== Lipids detected in negative ion mode in kidneys of female C57BL/6J mice fed standard chow ==

Kidneys were taken from 8-month-old female C57BL/6J mice kept on a standard laboratory chow (CE-2). They served as the normal-diet reference in a study of how a high-fat diet and cholesterol esterification influence chronic kidney inflammation and tertiary lymphoid tissue formation. Lipids were extracted in a single phase with methanol and chloroform and profiled by untargeted reverse-phase LC-MS/MS in negative ion mode.

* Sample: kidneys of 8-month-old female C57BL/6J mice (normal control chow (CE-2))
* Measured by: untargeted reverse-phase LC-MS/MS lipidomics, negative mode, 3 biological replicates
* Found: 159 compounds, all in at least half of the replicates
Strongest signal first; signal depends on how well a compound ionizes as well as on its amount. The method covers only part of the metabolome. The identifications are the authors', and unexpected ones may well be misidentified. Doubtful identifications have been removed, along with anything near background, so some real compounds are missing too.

1. SM 18:1;2O/24:0
2. PE 18:0_20:4
3. PI 18:0_20:4
4. PC 16:0_22:6
5. Palmitic acid
6. Stearic acid
7. PC 16:0_16:0
8. PE 18:1_20:4
9. Cer 18:1;O2/24:0
10. PC 16:0_18:1
11. PC 16:0_18:2
12. FA 18:1
13. PC 16:0_20:4
14. PS 18:0_20:4
15. LPC 16:0
16. PE 16:0_22:6
17. SM 18:1;2O/22:0
18. PC 18:0_20:4
19. PE O-18:1_22:6
20. PG 16:0_18:1
21. PE O-16:1_20:4
22. SM 18:1;2O/23:0
23. PE O-18:1_20:4
24. PS 16:0_20:4
25. PC 18:0_18:2
26. PC 18:0_22:6
27. LPC 18:0
28. PE O-16:1_22:6
29. PI 16:0_22:6
30. PE 18:0_22:6
31. PI 16:0_20:4
32. PI 18:0_22:6
33. PE 18:1_22:6
34. PS 18:0_22:6
35. PC 18:0_18:1
36. PS 16:0_22:6
37. BMP 22:6_22:6
38. PI 18:0_20:3
39. FA 22:6
40. PE 18:0_18:2
41. PC 18:1_18:2
42. PE 18:1_18:2
43. PC 18:1_20:4
44. FA 20:4
45. Cer 18:1;O2/22:0
46. FA 18:2
47. Cer 18:1;O2/16:0
48. PC 16:0_18:0
49. PC 16:0_20:3
50. PC 16:0_20:5
51. PE O-16:1_18:1
52. PC 18:2_20:4
53. PI 18:1_20:4
54. PS 18:0_18:2
55. PE 16:0_18:2
56. PC 18:2_18:2
57. PC 18:0_20:3
58. PE 18:0_18:1
59. LPE 18:0
60. PC 18:1_18:1
61. PE 16:0_18:1
62. Cer 18:1;O2/23:0
63. PS 16:0_18:1
64. PI 18:0_18:2
65. PC 16:0_16:1
66. LPE 20:4
67. SHexCer 18:1;2O/24:0;O
68. SM 18:1;2O/20:0
69. PI 16:0_18:1
70. LPI 18:0
71. LPE 16:0
72. Myristic acid
73. PS 18:0_20:3
74. PE 18:0_20:3
75. PC 18:1_22:6
76. PC O-16:1_20:4
77. LPC 18:2
78. PG 16:0_18:2
79. HexCer 18:1;O2/24:0
80. LPC 18:1
81. PE O-18:3_22:6
82. PS 16:0_18:2
83. PE 18:1_18:1
84. PS 18:0_22:5
85. PE 18:0_22:5
86. LPE 18:1
87. Heptadecanoic acid
88. PC O-16:0_20:4
89. LPE 22:6
90. PI 38:2
91. PE O-16:1_22:4
92. FA 20:3
93. PG 16:0_16:0
94. PC 16:1_22:6
95. PE O-18:1_18:2
96. Arachidic acid
97. FA 20:5
98. FA 16:1
99. Lignoceric acid
100. PE 18:0_22:4
101. PE O-20:1_20:4
102. Cer 18:0;O2/24:0
103. FA 20:1
104. BMP 18:1_22:6
105. SHexCer 34:1;2O
106. LPS 18:0
107. LPI 20:4
108. LPC 22:6
109. FA 22:5
110. Cer 18:1;O2/20:0
111. PS 18:0_22:4
112. PC 16:0_18:3
113. LPC 20:4
114. PE O-20:1_22:6
115. HexCer 18:1;O2/22:0
116. Pentadecanoic acid
117. Behenic acid
118. Cer 18:0;O2/16:0
119. PG 16:0_22:6
120. PG 16:0_18:0
121. PI 18:0_18:1
122. FA 24:1
123. FA 18:3
124. PG 16:0_20:4
125. LPC 17:0
126. GM3 34:1;2O
127. PC 14:0_18:2
128. LPE 18:2
129. LPI 16:0
130. PC 16:1_20:4
131. FA 20:2
132. PC 16:1_18:2
133. SM 41:2;2O
134. Cer 18:1;O2/18:0
135. HexCer 18:1;O2/23:0
136. BMP 18:2_18:2
137. FA 22:4
138. PE O-20:1_22:4
139. BMP 18:1_18:2
140. PI 18:0_22:4
141. PI 18:0_22:5
142. PG 18:0_22:6
143. PG 18:0_20:4
144. PE O-18:1_22:5
145. PA 16:0_22:6
146. PC 18:0_22:5
147. IMP
148. PG 16:0_16:1
149. LPC 16:1
150. LPI 18:1
151. LPC 20:5
152. LPI 18:2
153. BMP 18:1_18:1
154. LPC 15:0
155. BMP 18:1_20:4
156. HexCer 18:1;O2/16:0
157. PA 16:0_18:2
158. alpha-Tocopherol
159. PA 16:0_20:4

The strongest signal is sphingomyelin carrying a very-long-chain 24:0 fatty acid, together with phosphatidylethanolamine, phosphatidylinositol and phosphatidylserine species that carry arachidonate (20:4) or docosahexaenoate (22:6). Sulfatides, which are characteristic of kidney, are also detected. Whole kidney contains blood, so part of this profile comes from blood cells and plasma lipoproteins.